# 4-Methylhexanoylglycine

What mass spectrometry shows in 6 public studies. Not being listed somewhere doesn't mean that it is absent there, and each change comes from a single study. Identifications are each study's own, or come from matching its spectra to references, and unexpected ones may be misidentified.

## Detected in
- blood serum (Mus musculus)  3 studies
- urine (Homo sapiens)  2 studies
- gastrocnemius muscle (Mus musculus)  1 study
- placenta (Mus musculus)  1 study
- fetal serum (Mus musculus)  1 study

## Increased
- calorie restriction (fasted overnight) vs ad libitum feeding (not fasted) [blood serum of 87-week-old female C57BL/6J mice]: 3.8-fold (n=8)
- calorie restriction in two meals (fasted overnight) vs ad libitum feeding (not fasted) [blood serum of 87-week-old female C57BL/6J mice]: 3.3-fold (n=8)
- 4 h time-restricted feeding (fasted overnight) vs ad libitum feeding (not fasted) [blood serum of 87-week-old female C57BL/6J mice]: 3.3-fold (n=7)
- 8 h time-restricted feeding (fasted overnight) vs ad libitum feeding (not fasted) [blood serum of 87-week-old female C57BL/6J mice]: 2.2-fold (n=7)